**Dimethyl sulfide**

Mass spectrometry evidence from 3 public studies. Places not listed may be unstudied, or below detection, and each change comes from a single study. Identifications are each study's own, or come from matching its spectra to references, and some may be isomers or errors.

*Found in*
* fruiting body (Tuber magnatum): 1 study
* salt marsh sediment (microbial community): 1 study

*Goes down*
* Debaryomyces hansenii omitted vs complete community, day 31 [model smear-ripened cheese made from pasteurized cow's milk with a defined yeast and bacterial community]: 2.3-fold (n=3, technical repeats)